== Phloretin ==

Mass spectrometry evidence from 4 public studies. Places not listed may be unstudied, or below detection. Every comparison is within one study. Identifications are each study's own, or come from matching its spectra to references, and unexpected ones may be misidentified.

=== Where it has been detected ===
- fruit and vegetable juice (Malus domestica with Brassica oleracea with Rubus fruticosus with Citrus aurantiifolia with Zingiber officinale)  2 studies
- flower bud (Malus domestica)  1 study

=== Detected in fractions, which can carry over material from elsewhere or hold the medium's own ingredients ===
- root, root exudate (Prunus persica)  1 study